== Targeted polar metabolites in salt-stressed pgph triple mutant versus wild-type Caenorhabditis elegans ==

Whole synchronized L4/young adult C. elegans were moved to plates containing 400 mM NaCl for 2 h before targeted LC-MS/MS of water-soluble metabolites. The comparison is between wild-type N2 worms and a strain lacking all three pgph genes, the worm homologues of the mammalian phosphatase PGP. In the worm these enzymes act as glycerol-3-phosphate phosphatases that turn glycerol 3-phosphate into glycerol. Glycerol is the main organic osmolyte that nematodes accumulate to survive hyperosmotic stress.

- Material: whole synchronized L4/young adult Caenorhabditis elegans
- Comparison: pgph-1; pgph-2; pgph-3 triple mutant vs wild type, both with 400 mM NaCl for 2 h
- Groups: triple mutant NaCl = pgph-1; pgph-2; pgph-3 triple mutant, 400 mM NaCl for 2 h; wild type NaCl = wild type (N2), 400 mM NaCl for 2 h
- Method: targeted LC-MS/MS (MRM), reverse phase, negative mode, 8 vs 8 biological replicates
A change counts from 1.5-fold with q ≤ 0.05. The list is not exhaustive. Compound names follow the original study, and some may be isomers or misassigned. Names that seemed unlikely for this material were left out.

Of 32 compounds tested, 1 was higher and none lower in “triple mutant NaCl” than in “wild type NaCl”.

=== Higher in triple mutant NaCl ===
- Glycerol 3-phosphate	2.8x, 8/8 agree

Glycerol 3-phosphate is higher in the mutant under salt stress. This fits a block in its hydrolysis to glycerol when all three phosphatases are missing. Part of the gap arises because salt lowers glycerol 3-phosphate in wild-type worms, while it rises in the mutant.